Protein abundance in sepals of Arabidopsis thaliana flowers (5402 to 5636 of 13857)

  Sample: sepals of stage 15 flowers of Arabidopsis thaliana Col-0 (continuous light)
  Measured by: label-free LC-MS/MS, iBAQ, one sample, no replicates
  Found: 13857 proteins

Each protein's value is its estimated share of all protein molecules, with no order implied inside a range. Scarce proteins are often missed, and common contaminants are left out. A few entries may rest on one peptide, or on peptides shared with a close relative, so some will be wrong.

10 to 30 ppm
{"Gene": "AAP4", "Accession": "Q9FN04", "Name": "Amino acid permease 4"}
{"Gene": "ABCB20", "Accession": "Q9M3B9", "Name": "ABC transporter B family member 20"}
{"Gene": "ABCB29", "Accession": "Q9LZB8", "Name": "ABC transporter B family member 29, chloroplastic"}
{"Gene": "ABCC3", "Accession": "Q9LK64", "Name": "ABC transporter C family member 3"}
{"Gene": "ADF4", "Accession": "Q9ZSK3", "Name": "Actin-depolymerizing factor 4"}
{"Gene": "ADT2", "Accession": "Q9SSE7", "Name": "Arogenate dehydratase/prephenate dehydratase 2, chloroplastic"}
{"Gene": "AGD7", "Accession": "O80925", "Name": "ADP-ribosylation factor GTPase-activating protein AGD7"}
{"Gene": "AHP3", "Accession": "Q9SAZ5", "Name": "Histidine-containing phosphotransfer protein 3"}
{"Gene": "AP5M", "Accession": "Q8W0Z6", "Name": "AP-5 complex subunit mu"}
{"Gene": "APF1", "Accession": "Q8VYV9", "Name": "Aspartyl protease family protein 1"}
{"Gene": "At1g06060", "Accession": "AT1G06060", "Name": "LisH and RanBPM domains containing protein"}
{"Gene": "At1g06900", "Accession": "F4HNU6", "Name": "Nardilysin-like"}
{"Gene": "At1g11090", "Accession": "AT1G11090", "Name": "(thale cress) hypothetical protein"}
{"Gene": "AT1G11765", "Accession": "AT1G11765", "Name": ""}
{"Gene": "At1g14910", "Accession": "P94017", "Name": "Putative clathrin assembly protein At1g14910"}
{"Gene": "At1g15060", "Accession": "AT1G15060", "Name": "Alpha/beta hydrolase family protein"}
{"Gene": "At1g15200", "Accession": "AT1G15200", "Name": "Pinin/SDK/MemA protein domain-containing protein"}
{"Gene": "At1g16730", "Accession": "AT1G16730", "Name": "Uncharacterized protein At1g16730"}
{"Gene": "At1g20970", "Accession": "AT1G20970", "Name": "Calponin-like domain protein"}
{"Gene": "At1g25375", "Accession": "AT1G25375", "Name": "Metallo-hydrolase/oxidoreductase superfamily protein"}
{"Gene": "At1g25420", "Accession": "AT1G25420", "Name": "Uncharacterized protein At1g25420"}
{"Gene": "At1g28680", "Accession": "AT1G28680", "Name": "(thale cress) hypothetical protein"}
{"Gene": "At1g31550", "Accession": "Q9C857", "Name": "GDSL esterase/lipase At1g31550"}
{"Gene": "At1g33230", "Accession": "AT1G33230", "Name": "TMPIT-like protein"}
{"Gene": "At1g48110", "Accession": "AT1G48110", "Name": "Uncharacterized protein At1g48110"}
{"Gene": "AT1G48550", "Accession": "AT1G48550", "Name": ""}
{"Gene": "At1g50570", "Accession": "AT1G50570", "Name": "At1g50570"}
{"Gene": "At1g52540", "Accession": "AT1G52540", "Name": "non-specific serine/threonine protein kinase"}
{"Gene": "At1g56145", "Accession": "AT1G56145", "Name": "non-specific serine/threonine protein kinase"}
{"Gene": "At1g60000", "Accession": "AT1G60000", "Name": "AT1G60000 protein"}
{"Gene": "At1g60770", "Accession": "O22714", "Name": "Large ribosomal subunit protein mL101 (rPPR4)"}
{"Gene": "At1g65560", "Accession": "AT1G65560", "Name": "Zinc-binding dehydrogenase family protein"}
{"Gene": "At1g72480", "Accession": "AT1G72480", "Name": "Uncharacterized protein At1g72480"}
{"Gene": "At1g73090", "Accession": "AT1G73090", "Name": "Uncharacterized protein At1g73090"}
{"Gene": "At1g75140", "Accession": "Q9FRK5", "Name": "Uncharacterized membrane protein At1g75140"}
{"Gene": "At1g75560", "Accession": "AT1G75560", "Name": "CCHC-type domain-containing protein"}
{"Gene": "At1g76200", "Accession": "Q8LDK3", "Name": "NADH dehydrogenase [ubiquinone] 1 beta subcomplex subunit 2"}
{"Gene": "At1g77550", "Accession": "AT1G77550", "Name": "At1g77550"}
{"Gene": "At1g78040", "Accession": "AT1G78040", "Name": "Pollen Ole e 1 allergen and extensin family protein"}
{"Gene": "At1g78180", "Accession": "Q9C9R4", "Name": "Probable mitochondrial adenine nucleotide transporter BTL2"}
{"Gene": "At2g02720", "Accession": "O64510", "Name": "Probable pectate lyase 6"}
{"Gene": "At2g06010", "Accession": "AT2G06010", "Name": "AT2G06010 protein"}
{"Gene": "At2g18330", "Accession": "AT2G18330", "Name": "AAA-type ATPase family protein"}
{"Gene": "At2g19790", "Accession": "O82201", "Name": "AP-4 complex subunit sigma"}
{"Gene": "At2g20560", "Accession": "AT2G20560", "Name": "J domain-containing protein"}
{"Gene": "At2g22795", "Accession": "AT2G22795", "Name": "Uncharacterized protein"}
{"Gene": "At2g26780", "Accession": "AT2G26780", "Name": "ARM repeat superfamily protein"}
{"Gene": "At2g33585", "Accession": "AT2G33585", "Name": "Subtilisin-like protease"}
{"Gene": "At2g46080", "Accession": "AT2G46080", "Name": "(thale cress) hypothetical protein"}
{"Gene": "At2g46630", "Accession": "AT2G46630", "Name": "Putative extensin"}
{"Gene": "At2g46780", "Accession": "AT2G46780", "Name": "RRM domain-containing protein"}
{"Gene": "At3g01560", "Accession": "AT3G01560", "Name": "Proline-rich receptor-like kinase, putative (DUF1421)"}
{"Gene": "At3g02650", "Accession": "P0C896", "Name": "Small ribosomal subunit protein mS80 (rPPR6)"}
{"Gene": "At3g03340", "Accession": "AT3G03340", "Name": "Uncharacterized protein At3g03340"}
{"Gene": "At3g03590", "Accession": "AT3G03590", "Name": "DM2 domain-containing protein"}
{"Gene": "At3g05100", "Accession": "AT3G05100", "Name": "Methyltransferase type 12 domain-containing protein"}
{"Gene": "At3g05520", "Accession": "O82631", "Name": "F-actin-capping protein subunit alpha"}
{"Gene": "At3g09350", "Accession": "AT3G09350", "Name": "Fes1A"}
{"Gene": "At3g10455", "Accession": "AT3G10455", "Name": "Plant self-incompatibility protein S1 family protein"}
{"Gene": "AT3G11450", "Accession": "AT3G11450", "Name": ""}
{"Gene": "At3g12370", "Accession": "AT3G12370", "Name": "Large ribosomal subunit protein uL10c"}
{"Gene": "At3g12650", "Accession": "AT3G12650", "Name": "Transmembrane protein"}
{"Gene": "At3g15710", "Accession": "AT3G15710", "Name": "signal peptidase I"}
{"Gene": "At3g15900", "Accession": "AT3G15900", "Name": "(thale cress) hypothetical protein"}
{"Gene": "At3g17800", "Accession": "Q9LVJ0", "Name": "UV-B-induced protein At3g17800, chloroplastic"}
{"Gene": "At3g17900", "Accession": "AT3G17900", "Name": "AT3g17900/MEB5_12"}
{"Gene": "At3g18240", "Accession": "AT3G18240", "Name": "Small ribosomal subunit protein mS35 mitochondrial conserved domain-containing protein"}
{"Gene": "At3g21215", "Accession": "AT3G21215", "Name": "RRM domain-containing protein"}
{"Gene": "At3g25640", "Accession": "AT3G25640", "Name": "Protein MIZU-KUSSEI 1"}
{"Gene": "At3g27500", "Accession": "AT3G27500", "Name": "Cysteine/Histidine-rich C1 domain family protein"}
{"Gene": "At3g28770", "Accession": "AT3G28770", "Name": "Transmembrane protein, putative (DUF1216)"}
{"Gene": "At3g28820", "Accession": "AT3G28820", "Name": "Mediator of RNA polymerase II transcription subunit-like protein, putative (DUF1216)"}
{"Gene": "At3g30280", "Accession": "AT3G30280", "Name": "Acetyl-CoA:benzylalcohol acetyltranferase-like protein"}
{"Gene": "At3g44150", "Accession": "AT3G44150", "Name": "Expp1 protein"}
{"Gene": "At3g48380", "Accession": "Q9STL8", "Name": "Probable Ufm1-specific protease"}
{"Gene": "At3g51320", "Accession": "Q0WVU0", "Name": "Pentatricopeptide repeat-containing protein At3g51320"}
{"Gene": "At3g52070", "Accession": "AT3G52070", "Name": "Uncharacterized protein"}
{"Gene": "AT3G52660", "Accession": "AT3G52660", "Name": ""}
{"Gene": "At3g56820", "Accession": "AT3G56820", "Name": "AT3g56820/T8M16_150"}
{"Gene": "At3g62810", "Accession": "AT3G62810", "Name": "(thale cress) hypothetical protein"}
{"Gene": "At4g05150", "Accession": "AT4G05150", "Name": "Uncharacterized protein AT4g05150"}
{"Gene": "At4g05400", "Accession": "AT4G05400", "Name": "At4g05400"}
{"Gene": "At4g09340", "Accession": "AT4G09340", "Name": "Uncharacterized protein AT4g09340"}
{"Gene": "At4g10280", "Accession": "AT4G10280", "Name": "(thale cress) hypothetical protein"}
{"Gene": "At4g10290", "Accession": "AT4G10290", "Name": "RmlC-like cupins superfamily protein"}
{"Gene": "At4g15420", "Accession": "AT4G15420", "Name": "Ubiquitin fusion degradation UFD1 family protein"}
{"Gene": "At4g16510", "Accession": "AT4G16510", "Name": "YbaK/aminoacyl-tRNA synthetase-associated domain-containing protein"}
{"Gene": "At4g16710", "Accession": "AT4G16710", "Name": "(thale cress) hypothetical protein"}
{"Gene": "At4g24090", "Accession": "AT4G24090", "Name": "Uncharacterized protein AT4g24090"}
{"Gene": "At4g24160", "Accession": "O22975", "Name": "1-acylglycerol-3-phosphate O-acyltransferase"}
{"Gene": "At4g26160", "Accession": "Q8LEK4", "Name": "Thioredoxin-like 2-1, chloroplastic"}
{"Gene": "At4g26370", "Accession": "AT4G26370", "Name": "Antitermination NusB domain-containing protein"}
{"Gene": "At4g27640", "Accession": "AT4G27640", "Name": "AT4G27640 protein"}
{"Gene": "At4g30620", "Accession": "Q9M098", "Name": "Nucleoid-associated protein At4g30620, chloroplastic"}
{"Gene": "At4g31860", "Accession": "Q9SZ53", "Name": "Probable protein phosphatase 2C 60"}
{"Gene": "At4g33180", "Accession": "AT4G33180", "Name": "Alpha/beta-Hydrolases superfamily protein"}
{"Gene": "At4g35110", "Accession": "AT4G35110", "Name": "(thale cress) hypothetical protein"}
{"Gene": "At4g36960", "Accession": "AT4G36960", "Name": "RRM domain-containing protein"}
{"Gene": "At5g02590", "Accession": "AT5G02590", "Name": "Tetratricopeptide repeat (TPR)-like superfamily protein"}
{"Gene": "At5g03610", "Accession": "Q9LZS7", "Name": "GDSL esterase/lipase At5g03610"}
{"Gene": "At5g04440", "Accession": "AT5G04440", "Name": "(thale cress) hypothetical protein"}
{"Gene": "At5g06110", "Accession": "AT5G06110", "Name": "Cell division related protein-like"}
{"Gene": "At5g06120", "Accession": "AT5G06120", "Name": "ARM repeat superfamily protein"}
{"Gene": "At5g09880", "Accession": "AT5G09880", "Name": "Splicing factor-like protein"}
{"Gene": "AT5G10700", "Accession": "AT5G10700", "Name": ""}
{"Gene": "At5g14430", "Accession": "Q8VZV7", "Name": "Probable methyltransferase PMT9"}
{"Gene": "AT5G17340", "Accession": "AT5G17340", "Name": ""}
{"Gene": "At5g18850", "Accession": "AT5G18850", "Name": "Low-density receptor-like protein"}
{"Gene": "AT5G22430", "Accession": "AT5G22430", "Name": ""}
{"Gene": "At5g23340", "Accession": "AT5G23340", "Name": "(thale cress) hypothetical protein"}
{"Gene": "At5g25070", "Accession": "AT5G25070", "Name": "Neurofilament light protein"}
{"Gene": "At5g26110", "Accession": "AT5G26110", "Name": "non-specific serine/threonine protein kinase"}
{"Gene": "At5g35735", "Accession": "Q9FKH6", "Name": "Cytochrome b561 and DOMON domain-containing protein At5g35735"}
{"Gene": "At5g43440", "Accession": "Q9LSW7", "Name": "1-aminocyclopropane-1-carboxylate oxidase homolog 9"}
{"Gene": "At5g48380", "Accession": "Q9ASS4", "Name": "Probably inactive leucine-rich repeat receptor-like protein kinase At5g48380"}
{"Gene": "At5g52180", "Accession": "AT5G52180", "Name": "Dbj|BAA83359.1"}
{"Gene": "At5g60615", "Accession": "Q2V2W7", "Name": "Putative defensin-like protein 274"}
{"Gene": "At5g64130", "Accession": "AT5G64130", "Name": "(thale cress) hypothetical protein"}
{"Gene": "BASS4", "Accession": "F4IZC4", "Name": "Probable sodium/metabolite cotransporter BASS4, chloroplastic"}
{"Gene": "BCAT1", "Accession": "Q93Y32", "Name": "Branched-chain-amino-acid aminotransferase 1, mitochondrial"}
{"Gene": "BETAC-AD", "Accession": "O81742", "Name": "Beta-adaptin-like protein C"}
{"Gene": "BIM2", "Accession": "Q9CAA4", "Name": "Transcription factor BIM2"}
{"Gene": "CAMTA2", "Accession": "Q6NPP4", "Name": "Calmodulin-binding transcription activator 2"}
{"Gene": "CBP60B", "Accession": "Q9FKL6", "Name": "Calmodulin-binding protein 60 B"}
{"Gene": "CER3", "Accession": "Q8H1Z0", "Name": "Very-long-chain aldehyde decarbonylase CER3"}
{"Gene": "CM2", "Accession": "Q9S7H4", "Name": "Chorismate mutase 2"}
{"Gene": "COX15", "Accession": "Q9FKT8", "Name": "Heme A synthase COX15"}
{"Gene": "CRK17", "Accession": "Q8L710", "Name": "Cysteine-rich receptor-like protein kinase 17"}
{"Gene": "CRK9", "Accession": "O65469", "Name": "Putative cysteine-rich receptor-like protein kinase 9"}
{"Gene": "CRYD", "Accession": "Q84KJ5", "Name": "Cryptochrome DASH, chloroplastic/mitochondrial"}
{"Gene": "CYP71B11", "Accession": "P58049", "Name": "Cytochrome P450 71B11"}
{"Gene": "CYP71B12", "Accession": "Q9ZU07", "Name": "Cytochrome P450 71B12"}
{"Gene": "CYP71B34", "Accession": "Q9LIP6", "Name": "Cytochrome P450 71B34"}
{"Gene": "DEGP9", "Accession": "Q9FL12", "Name": "Protease Do-like 9"}
{"Gene": "DXS", "Accession": "Q38854", "Name": "1-deoxy-D-xylulose-5-phosphate synthase, chloroplastic"}
{"Gene": "EGC2", "Accession": "Q9ZV52", "Name": "EG45-like domain containing protein 2"}
{"Gene": "ELF5A-1", "Accession": "Q9XI91", "Name": "Eukaryotic translation initiation factor 5A-1"}
{"Gene": "EXPA9", "Accession": "Q9LZ99", "Name": "Expansin-A9"}
{"Gene": "FHA2", "Accession": "Q9SFV2", "Name": "FHA domain-containing protein FHA2"}
{"Gene": "FIS1B", "Accession": "Q94CK3", "Name": "Mitochondrial fission 1 protein B"}
{"Gene": "FLN1", "Accession": "Q9M394", "Name": "Fructokinase-like 1, chloroplastic"}
{"Gene": "FPP5", "Accession": "O65649", "Name": "Filament-like plant protein 5"}
{"Gene": "FRO7", "Accession": "Q3KTM0", "Name": "Ferric reduction oxidase 7, chloroplastic"}
{"Gene": "FTSHI1", "Accession": "O22993", "Name": "Probable inactive ATP-dependent zinc metalloprotease FTSHI 1, chloroplastic"}
{"Gene": "GNL1", "Accession": "Q9FLY5", "Name": "ARF guanine-nucleotide exchange factor GNL1"}
{"Gene": "HDA15", "Accession": "Q8GXJ1", "Name": "Histone deacetylase 15"}
{"Gene": "HEN2", "Accession": "Q9ZVW2", "Name": "DExH-box ATP-dependent RNA helicase DExH10"}
{"Gene": "HIPP05", "Accession": "Q9SJL2", "Name": "Heavy metal-associated isoprenylated plant protein 5"}
{"Gene": "HXK3", "Accession": "Q9LPS1", "Name": "Hexokinase-3"}
{"Gene": "IMPA3", "Accession": "O04294", "Name": "Importin subunit alpha-3"}
{"Gene": "INVH", "Accession": "Q84JL5", "Name": "Probable alkaline/neutral invertase A, chloroplastic"}
{"Gene": "IPUT1", "Accession": "Q8GWB7", "Name": "Inositol phosphorylceramide glucuronosyltransferase 1"}
{"Gene": "IWS1", "Accession": "F4ICK8", "Name": "Protein IWS1 homolog 1"}
{"Gene": "KAS", "Accession": "Q8L3X9", "Name": "3-oxoacyl-[acyl-carrier-protein] synthase, mitochondrial"}
{"Gene": "KELP", "Accession": "O65155", "Name": "RNA polymerase II transcriptional coactivator KELP"}
{"Gene": "LCR25", "Accession": "P82739", "Name": "Defensin-like protein 159"}
{"Gene": "LIS", "Accession": "O22212", "Name": "U4/U6 small nuclear ribonucleoprotein PRP4-like protein"}
{"Gene": "LOG2", "Accession": "Q9S752", "Name": "Probable E3 ubiquitin-protein ligase LOG2"}
{"Gene": "LPP3", "Accession": "Q8LFD1", "Name": "Putative lipid phosphate phosphatase 3, chloroplastic"}
{"Gene": "LUT2", "Accession": "Q38932", "Name": "Lycopene epsilon cyclase, chloroplastic"}
{"Gene": "MBS2", "Accession": "Q9FFD8", "Name": "Protein METHYLENE BLUE SENSITIVITY 2"}
{"Gene": "MED9", "Accession": "Q8RWA2", "Name": "Mediator of RNA polymerase II transcription subunit 9"}
{"Gene": "MINE1", "Accession": "Q9C4Z7", "Name": "Cell division topological specificity factor homolog, chloroplastic"}
{"Gene": "MIP3", "Accession": "F4IP69", "Name": "Sec1 family domain-containing protein MIP3"}
{"Gene": "MSI3", "Accession": "O22469", "Name": "WD-40 repeat-containing protein MSI3"}
{"Gene": "MSR2", "Accession": "Q0WPA5", "Name": "Protein MANNAN SYNTHESIS-RELATED 2"}
{"Gene": "MT3", "Accession": "O22433", "Name": "Metallothionein-like protein 3"}
{"Gene": "MTN2", "Accession": "Q7XA67", "Name": "5'-methylthioadenosine/S-adenosylhomocysteine nucleosidase"}
{"Gene": "MUB1", "Accession": "Q9MAB9", "Name": "Membrane-anchored ubiquitin-fold protein 1"}
{"Gene": "NAC052", "Accession": "Q9SQY0", "Name": "NAC domain containing protein 52"}
{"Gene": "NADK3", "Accession": "Q500Y9", "Name": "NADH kinase"}
{"Gene": "NDX1", "Accession": "Q8GWB2", "Name": "Protein NEOXANTHIN-DEFICIENT 1"}
{"Gene": "NF-YC11", "Accession": "AT3G12480", "Name": ""}
{"Gene": "NFD5", "Accession": "Q8LEZ4", "Name": "Small ribosomal subunit protein mS77 (rPPR2)"}
{"Gene": "NIP1-2", "Accession": "Q8LFP7", "Name": "Aquaporin NIP1-2"}
{"Gene": "NSH3", "Accession": "Q8RY23", "Name": "Nucleoside hydrolase 3"}
{"Gene": "ORLIKE", "Accession": "Q8VYD8", "Name": "Protein ORANGE-LIKE, chloroplastic"}
{"Gene": "PAO3", "Accession": "Q9LYT1", "Name": "Polyamine oxidase 3"}
{"Gene": "PCAP2", "Accession": "Q9LU05", "Name": "Plasma membrane-associated cation-binding protein 2"}
{"Gene": "PER66", "Accession": "Q9LT91", "Name": "Peroxidase 66"}
{"Gene": "PFD3", "Accession": "P57741", "Name": "Prefoldin subunit 3"}
{"Gene": "PIP2-5", "Accession": "Q9SV31", "Name": "Probable aquaporin PIP2-5"}
{"Gene": "PMAT2", "Accession": "Q9LRQ8", "Name": "Phenolic glucoside malonyltransferase 2"}
{"Gene": "PME4", "Accession": "O80722", "Name": "Pectinesterase 4"}
{"Gene": "PME59", "Accession": "Q9FHN5", "Name": "Probable pectinesterase/pectinesterase inhibitor 59"}
{"Gene": "PMEI1", "Accession": "Q9LNF2", "Name": "Pectinesterase inhibitor 1"}
{"Gene": "PNG1", "Accession": "Q9FGY9", "Name": "Peptide-N(4)-(N-acetyl-beta-glucosaminyl)asparagine amidase"}
{"Gene": "POT12", "Accession": "O80739", "Name": "Putative potassium transporter 12"}
{"Gene": "POX2", "Accession": "Q6NKX1", "Name": "Proline dehydrogenase 2, mitochondrial"}
{"Gene": "PP2A3", "Accession": "Q07100", "Name": "Serine/threonine-protein phosphatase PP2A-3 catalytic subunit"}
{"Gene": "PPX1", "Accession": "P48529", "Name": "Serine/threonine-protein phosphatase PP-X isozyme 1"}
{"Gene": "PRA1F4", "Accession": "Q9LIC7", "Name": "PRA1 family protein F4"}
{"Gene": "PTAC14", "Accession": "Q84JF5", "Name": "Protein PLASTID TRANSCRIPTIONALLY ACTIVE 14"}
{"Gene": "PTAC6", "Accession": "Q9XI19", "Name": "PLASTID TRANSCRIPTIONALLY ACTIVE protein 6, chloroplastic"}
{"Gene": "PUB13", "Accession": "Q9SNC6", "Name": "U-box domain-containing protein 13"}
{"Gene": "PUP14", "Accession": "Q9FXH5", "Name": "Purine permease 14"}
{"Gene": "PUR3", "Accession": "P52422", "Name": "Phosphoribosylglycinamide formyltransferase, chloroplastic"}
{"Gene": "RABA4B", "Accession": "Q9SMQ6", "Name": "Ras-related protein RABA4b"}
{"Gene": "RAD23B", "Accession": "Q84L33", "Name": "Ubiquitin receptor RAD23b"}
{"Gene": "RAP74", "Accession": "Q9SU25", "Name": "Transcription initiation factor IIF subunit alpha"}
{"Gene": "RBP47B", "Accession": "Q0WW84", "Name": "Polyadenylate-binding protein RBP47B"}
{"Gene": "RGLG1", "Accession": "Q9SS90", "Name": "E3 ubiquitin-protein ligase RGLG1"}
{"Gene": "RGLG2", "Accession": "Q9LY87", "Name": "E3 ubiquitin-protein ligase RGLG2"}
{"Gene": "RH12", "Accession": "Q9M2E0", "Name": "DEAD-box ATP-dependent RNA helicase 12"}
{"Gene": "RLF", "Accession": "Q9LXD1", "Name": "Cytochrome b5 domain-containing protein RLF"}
{"Gene": "RPL35AC", "Accession": "Q9C912", "Name": "Large ribosomal subunit protein eL33y"}
{"Gene": "RPN8B", "Accession": "Q9C774", "Name": "26S proteasome non-ATPase regulatory subunit 7 homolog B"}
{"Gene": "rpoB", "Accession": "P50546", "Name": "DNA-directed RNA polymerase subunit beta"}
{"Gene": "rpoC2", "Accession": "P56764", "Name": "DNA-directed RNA polymerase subunit beta''"}
{"Gene": "RPS10", "Accession": "P42797", "Name": "Small ribosomal subunit protein uS10m"}
{"Gene": "RPS5B", "Accession": "P51427", "Name": "Small ribosomal subunit protein uS7y"}
{"Gene": "SAC9", "Accession": "Q7XZU0", "Name": "Probable phosphoinositide phosphatase SAC9"}
{"Gene": "SBT2.6", "Accession": "Q9SZV5", "Name": "Subtilisin-like protease SBT2.6"}
{"Gene": "SCPL31", "Accession": "O04084", "Name": "Serine carboxypeptidase-like 31"}
{"Gene": "SF1", "Accession": "Q9LU44", "Name": "Splicing factor-like protein 1"}
{"Gene": "SLP1", "Accession": "Q8L774", "Name": "Shewanella-like protein phosphatase 1"}
{"Gene": "SLP2", "Accession": "Q944L7", "Name": "Shewanella-like protein phosphatase 2"}
{"Gene": "SP1L5", "Accession": "Q8LGD1", "Name": "Protein SPIRAL1-like 5"}
{"Gene": "SYTF", "Accession": "AT3G18370", "Name": ""}
{"Gene": "THG1", "Accession": "F4IRQ5", "Name": "tRNA(His) guanylyltransferase 1"}
{"Gene": "TIM14-1", "Accession": "Q8RV04", "Name": "Mitochondrial import inner membrane translocase subunit TIM14-1"}
{"Gene": "TOM7-1", "Accession": "Q9ASY8", "Name": "Mitochondrial import receptor subunit TOM7-1"}
{"Gene": "TPR1", "Accession": "AT4G30480", "Name": ""}
{"Gene": "TRM112B", "Accession": "Q9C9R3", "Name": "Multifunctional methyltransferase subunit TRM112 homolog B"}
{"Gene": "UXS4", "Accession": "Q8S8T4", "Name": "UDP-glucuronic acid decarboxylase 4"}
{"Gene": "VIP6", "Accession": "B5X0I6", "Name": "Protein CTR9 homolog"}
{"Gene": "VLN5", "Accession": "Q9LVC6", "Name": "Villin-5"}
{"Gene": "VPS20.1", "Accession": "Q8GXN6", "Name": "Vacuolar protein sorting-associated protein 20 homolog 1"}
{"Gene": "VPS35B", "Accession": "F4I0P8", "Name": "Vacuolar protein sorting-associated protein 35B"}
{"Gene": "VQ22", "Accession": "Q9LIE6", "Name": "VQ motif-containing protein 22"}
{"Gene": "VSR3", "Accession": "O80977", "Name": "Vacuolar-sorting receptor 3"}
{"Gene": "WDL4", "Accession": "Q9SJ62", "Name": "Protein WVD2-like 4"}
{"Gene": "ycf2-A", "Accession": "P56786", "Name": "Protein Ycf2"}
{"Gene": "YLS8", "Accession": "Q9FE62", "Name": "Thioredoxin-like protein YLS8"}
{"Gene": "ZFWD2", "Accession": "Q9FNZ1", "Name": "Zinc finger CCCH domain-containing protein 63"}